## 8-Methylsulfinyloctyl glucosinolate

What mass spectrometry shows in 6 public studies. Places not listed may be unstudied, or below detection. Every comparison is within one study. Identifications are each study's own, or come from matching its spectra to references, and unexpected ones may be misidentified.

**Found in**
  leaf (Arabidopsis thaliana) | 3 studies
  leaf (Arabidopsis thaliana with Botrytis cinerea) | 1 study
  leaf (Arabidopsis thaliana with Pseudomonas syringae) | 1 study
  seedling (Arabidopsis thaliana) | 1 study
  rosette (Arabidopsis thaliana) | 1 study
  flower (Arabidopsis thaliana) | 1 study

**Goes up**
  high light vs control light, 48 h — leaf rosettes of soil-grown Arabidopsis thaliana Columbia plants — 3.7-fold (n=3)

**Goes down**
  P. syringae infection 12 h vs 0 h, Col-0 — rosette leaves of four-week-old Arabidopsis thaliana plants — 4.3-fold (n=6)